**Serum metabolites of mice on a purified control diet compared with chow, before alpelisib dosing**

Serum was taken by tail snip from mice fed standard chow or a purified control diet, at the start of an alpelisib time course before the dose. Chow contains plant phytochemicals that the purified diet lacks; the study proposes that microbial products of soy phytochemicals induce the liver enzyme CYP3A11, which metabolizes the PI3K inhibitor alpelisib.

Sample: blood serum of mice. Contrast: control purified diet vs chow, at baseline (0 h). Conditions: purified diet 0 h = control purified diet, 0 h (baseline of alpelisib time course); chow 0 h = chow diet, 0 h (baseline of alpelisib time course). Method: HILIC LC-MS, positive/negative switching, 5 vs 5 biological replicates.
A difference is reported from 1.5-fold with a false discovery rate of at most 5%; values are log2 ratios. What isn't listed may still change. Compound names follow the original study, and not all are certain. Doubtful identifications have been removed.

Of 160 compounds compared, 18 were higher and 21 lower in “purified diet 0 h” than in “chow 0 h”.

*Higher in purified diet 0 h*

| molecule | log2 ratio |
| --- | --- |
| Cresol sulfate | +8.0 |
| Alpelisib | +5.8 |
| p-Cresol glucuronide | +4.6 |
| Indoxyl sulfate | +1.6 |
| FA 22:4 | +1.6 |
| Tryptophan | +1.3 |
| 2-Hydroxybutyric acid | +1.2 |
| Cholesterol sulfate | +1.2 |
| Phenyllactic acid | +1.1 |
| FA 20:4 | +1.0 |
| 3-Hydroxy-3-methylglutaric acid (tentative) | +1.0 |
| Glucose | +0.8 |
| FA 20:3 | +0.8 |
| Kynurenic acid | +0.8 |
| Pyruvic acid | +0.8 |
| Threonic acid | +0.7 |
| LPE 20:4 | +0.7 |
| LPE 18:1 | +0.6 |

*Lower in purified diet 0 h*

| molecule | log2 ratio |
| --- | --- |
| Hippuric acid | -4.6 |
| Phenylacetic acid | -4.0 |
| Catechol sulfate | -3.5 |
| Phenol sulfate | -3.0 |
| FA 20:5 | -2.5 |
| Hydrocinnamic acid | -2.4 |
| gamma-Glu-Gly | -2.2 |
| FA 18:3 | -2.0 |
| Hexanoylglycine | -1.8 |
| 3-Hydroxybutyric acid | -1.4 |
| Acetylglycine | -1.3 |
| Inositol | -1.0 |
| 4-Acetamidobutanoic acid | -1.0 |
| N-Acetylasparagine | -0.9 |
| Asparagine | -0.8 |
| Pipecolic acid | -0.8 |
| FA 22:6 | -0.7 |
| Citric acid or Isocitric acid | -0.7 |
| Allantoin | -0.7 |
| 2-Oxoglutaric acid | -0.6 |
| gamma-Glu-Leu | -0.6 |

Cresol sulfate and p-cresol glucuronide, host conjugates of the bacterial metabolite p-cresol, are far higher with the purified diet, whereas hippuric acid, phenylacetic acid, catechol sulfate and phenol sulfate, linked to plant-derived aromatics, are lower. Alpelisib is already detected before the dose and is much higher in purified-diet mice. Omega-3 fatty acids EPA and alpha-linolenic acid are also lower on the purified diet.